**BMP 18:1_20:4**

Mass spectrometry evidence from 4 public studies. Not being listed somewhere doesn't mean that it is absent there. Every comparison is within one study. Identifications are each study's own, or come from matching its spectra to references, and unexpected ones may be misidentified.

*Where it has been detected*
- group 2 innate lymphoid cells (Mus musculus) | 1 study
- liver (Mus musculus) | 1 study
- kidney (Mus musculus) | 1 study
- liver (Sus scrofa) | 1 study

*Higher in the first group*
- high-fat diet vs normal control chow [kidneys of 8-month-old female C57BL/6J mice]: 5.5× (n=3)